## Positive-mode LC-MS metabolites in plasma of rats after middle cerebral artery occlusion and reperfusion

This page covers blood plasma from rats given a transient middle cerebral artery occlusion with reperfusion (MCAO/R), which models ischemic stroke, and left untreated. Metabolites were surveyed by untargeted reverse-phase LC-MS in positive ion mode. The untreated animals served as the comparison group for rats treated with p-hydroxybenzaldehyde, a constituent of Gastrodia elata studied for protection against cerebral ischemia-reperfusion injury.

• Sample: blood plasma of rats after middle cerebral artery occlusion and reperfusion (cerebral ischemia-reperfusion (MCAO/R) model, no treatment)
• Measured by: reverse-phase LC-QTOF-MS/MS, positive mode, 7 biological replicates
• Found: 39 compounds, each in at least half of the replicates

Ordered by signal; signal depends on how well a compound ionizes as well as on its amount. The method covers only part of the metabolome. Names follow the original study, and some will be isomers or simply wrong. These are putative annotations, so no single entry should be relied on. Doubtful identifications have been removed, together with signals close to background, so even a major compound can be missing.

rank	molecule
1	Creatine
2	Betaine
3	Deoxycholic acid
4	Pantothenic acid
5	Linoleic acid
6	alpha-Linolenic acid
7	Phenylacetylglycine
8	Kynurenine
9	Citric acid
10	Choline
11	Glycerophosphocholine
12	Sphingosine
13	5'-Methylthioadenosine
14	Cholic acid
15	Nicotinamide
16	Glutamine
17	Spermidine
18	Pipecolic acid
19	Pyroglutamic acid
20	cis-Aconitic acid
21	Creatinine
22	Cytidine
23	Uric acid
24	4-Acetamidobutanoic acid
25	N-Acetylneuraminic acid
26	Riboflavin
27	Indole-3-acetic acid
28	Glutamic acid
29	AMP
30	Kynurenic acid
31	Allantoin
32	Corticosterone
33	Hippuric acid
34	4-Pyridoxic acid
35	Proline
36	Bilirubin
37	1-Methylnicotinamide
38	Lactic acid
39	4-Guanidinobutanoic acid

Readily protonated nitrogen compounds creatine and betaine lead the list, and choline and glycerophosphocholine are also prominent. Tryptophan catabolites along the kynurenine pathway (kynurenine, kynurenic acid) and polyamine-related compounds (spermidine, 5'-methylthioadenosine, 4-acetamidobutanoate) are detected, as is corticosterone, the main glucocorticoid of rodents.